# Metabolites detected by positive-mode reverse-phase LC-MS in plasma of lymphoma patients before CAR T-cell therapy who later achieved complete response

The samples are pre-infusion plasma from patients with relapsed or refractory large B-cell lymphoma who later had a complete response to anti-CD19 CAR T-cell therapy. Metabolites were profiled by untargeted reverse-phase LC-MS in positive ion mode.

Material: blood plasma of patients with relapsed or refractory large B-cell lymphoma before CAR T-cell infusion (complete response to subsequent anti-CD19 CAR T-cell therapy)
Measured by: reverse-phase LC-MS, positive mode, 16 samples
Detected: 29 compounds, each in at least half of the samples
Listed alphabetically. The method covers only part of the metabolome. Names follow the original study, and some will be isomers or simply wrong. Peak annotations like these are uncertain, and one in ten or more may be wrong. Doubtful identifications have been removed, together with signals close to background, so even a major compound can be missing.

1-Methylnicotinamide
3-Methylhistidine
4-Pyridoxic acid
Biliverdin
Caffeine
CAR 12:0
Citric acid
Cortisol
Creatinine
Cysteine
Deoxycarnitine
Glucose
Glycerophosphocholine
Hypoxanthine
Isocitric acid
Kynurenine
LPC 22:5
LPC P-16:0
LPE 18:1
Methionine
N-Acetylneuraminic acid
Paraxanthine
Phenylacetylglutamine
Phenylalanine
Theobromine
Threonine
Trigonelline
Tryptophan
Uric acid

Dietary methylxanthines (caffeine, theobromine, paraxanthine) were detected, and these mostly reflect coffee, tea or chocolate intake. Other detected compounds include purine breakdown products (hypoxanthine, uric acid), the tryptophan metabolite kynurenine, cortisol, and the heme breakdown product biliverdin.